# Lettuce leaf surface metabolites seven days after Escherichia coli O157:H7 inoculation, by reverse-phase LC-MS/MS

A leaf on each of many lettuce genotypes was syringe-infiltrated with a washed suspension of Escherichia coli O157:H7 in water and dipped in the same suspension containing Silwet L-77. A week later the leaf surface was rinsed, and the filter-sterilized rinse was analysed by reverse-phase liquid chromatography–tandem mass spectrometry. The rinse combines plant surface exudates with compounds released by the resident and inoculated bacteria.

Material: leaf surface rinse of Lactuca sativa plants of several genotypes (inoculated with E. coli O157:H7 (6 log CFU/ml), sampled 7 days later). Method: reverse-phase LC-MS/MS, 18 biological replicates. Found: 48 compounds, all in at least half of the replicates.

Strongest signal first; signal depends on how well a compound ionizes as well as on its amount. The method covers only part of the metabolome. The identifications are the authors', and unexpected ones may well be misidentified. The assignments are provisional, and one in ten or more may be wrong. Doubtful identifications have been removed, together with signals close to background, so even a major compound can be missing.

* Pro-Ile
* Pro-Pro
* trans-Aconitic acid
* Trp-Phe
* Trp-Trp
* Tyr-Met
* Thr-Tyr
* Thr-Leu
* Tyr-Trp
* Trp-Leu
* Tyrosine
* Succinic acid
* Ile-Phe
* Thr-Phe
* Tyr-Ala
* Tyr-Glu
* Trp-Glu
* Phe-Phe
* Glutamic acid
* Phenylalanine
* Trp-Ser
* Val-Ala
* Tryptophan
* Trp-Thr
* Trp-Gly
* Ferulic acid
* Val-Phe
* Tyr-Leu
* Ser-Phe
* Sucrose
* Tyr-Pro
* Val-Ile
* Val-Val
* Thr-Trp
* Trp-Ala
* Ser-Leu
* Ser-Trp
* Tyr-Gln
* Tyr-Gly
* Leu-Pro
* Ile-Arg
* Trp-Val
* Trp-Pro
* LPC 18:2
* Met-Val
* Adenosine
* Ile-Ile
* Phe-Val

The dipeptide Pro-Ile leads, followed by Pro-Pro and by trans-aconitic acid, an organic acid that some plants accumulate.